== Hydroxytrimethyllysine ==

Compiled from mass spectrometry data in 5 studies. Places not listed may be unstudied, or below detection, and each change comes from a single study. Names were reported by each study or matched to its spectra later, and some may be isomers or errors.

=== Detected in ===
- feces (Homo sapiens) | 1 study
- blood plasma (Homo sapiens) | 1 study
- skeletal muscle (Mus musculus) | 1 study
- blood serum (Mus musculus) | 1 study
- cecal content (Rattus norvegicus) | 1 study
- blood serum (Rattus norvegicus) | 1 study
- heart (Sus scrofa) | 1 study